1-Pyrroline-5-carboxylic acid

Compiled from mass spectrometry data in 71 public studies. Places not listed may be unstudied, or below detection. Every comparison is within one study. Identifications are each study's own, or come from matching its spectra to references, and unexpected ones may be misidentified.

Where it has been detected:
- blood plasma (Homo sapiens): 14 studies
- blood serum (Mus musculus): 8 studies
- blood serum (Homo sapiens): 5 studies
- feces (Homo sapiens): 5 studies
- feces (Mus musculus): 4 studies
- liver (Mus musculus): 3 studies
- urine (Homo sapiens): 2 studies
- blood plasma (Mus musculus): 2 studies
- brain (Mus musculus): 2 studies
- cultured cells (Staphylococcus aureus): 2 studies
- bloodstream form (Trypanosoma brucei): 2 studies
- HEK293 cells (Homo sapiens): 1 study
- T47D cells (Homo sapiens): 1 study
- colostrum (Homo sapiens): 1 study
- corneal epithelial cells (Homo sapiens): 1 study
- corneal epithelial cells (Homo sapiens with Panax notoginseng): 1 study
- bronchial epithelial lining fluid (Homo sapiens): 1 study
- nasal lavage fluid (Homo sapiens): 1 study
- sputum (Homo sapiens): 1 study
- Ramos cells (Homo sapiens): 1 study
- skin (Homo sapiens): 1 study
- HEK293T cells (Homo sapiens): 1 study
- MCF-7 cells (Homo sapiens): 1 study
- MDA-MB-231 cells (Homo sapiens): 1 study
- glioblastoma xenograft (Homo sapiens with Mus musculus): 1 study
- Panc 10.05 cells (Homo sapiens): 1 study
- ISE6 cells (Ixodes scapularis): 1 study
- ISE6 cells (Ixodes scapularis with Anaplasma phagocytophilum): 1 study
- ISE6 cells (Ixodes scapularis with Borrelia burgdorferi): 1 study
- ISE6 cells (Ixodes scapularis with Rickettsia buchneri): 1 study
- cultured cells (Klebsiella pneumoniae): 1 study
- promastigotes (Leishmania donovani): 1 study
- cecal contents (Mus musculus with Clostridioides difficile): 1 study
- MSIE cells (Mus musculus): 1 study
- cecal contents (Mus musculus): 1 study
- liver tumor (Mus musculus): 1 study
- colorectal tumor (Mus musculus): 1 study
- lung (Mus musculus): 1 study
- embryonic stem cells (Mus musculus): 1 study
- placenta (Mus musculus): 1 study
- fetal serum (Mus musculus): 1 study
- embryonic fibroblasts (Mus musculus): 1 study
- striatum (Mus musculus): 1 study
- heart (Mus musculus): 1 study
- cultured cells (Pseudomonas aeruginosa): 1 study
- cecal content (Rattus norvegicus): 1 study
- blood serum (Rattus norvegicus): 1 study
- cultured cells (Streptomyces clavuligerus): 1 study
- blood serum (Sus scrofa): 1 study
- seed (Vicia faba): 1 study

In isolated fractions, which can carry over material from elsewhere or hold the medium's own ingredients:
- MSIE cells, culture medium (Mus musculus): 1 study
- cultured cells, culture medium (Streptomyces sp. HU2014): 1 study

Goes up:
- postnatal day 3 vs embryonic day 18 [lenses of wild-type C57BL/6J mice]: quantified only in P3 (n=4)
- 45 vs 30 days after anthesis, grain cultivar QiDou No.2 [developing seeds of Vicia faba]: 1.9-fold (n=6)
- 45 vs 30 days after anthesis, vegetable cultivar TongCanXian No.7 [developing seeds of Vicia faba]: 2.5-fold (n=6)
- vegetable cultivar TongCanXian No.7 vs grain cultivar QiDou No.2, both at 45 days after anthesis [developing seeds of Vicia faba]: 1.5-fold (n=6)

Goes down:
- acute GVHD onset vs no GVHD (day 90), allogeneic stem cell transplant recipients [human EDTA blood plasma from adults in HLA-identical sibling stem cell transplant pairs]: 1.7-fold (n=26)
- transplant recipients at acute GVHD onset vs healthy sibling donors [human EDTA blood plasma from adults in HLA-identical sibling stem cell transplant pairs]: 1.6-fold (n=26)
- Pkm2 knockout (4-hydroxytamoxifen-induced Cre-ER) vs wild type [immortalized mouse embryonic fibroblasts (Pkm2 floxed, Cre-ER)]: 2-fold (n=4)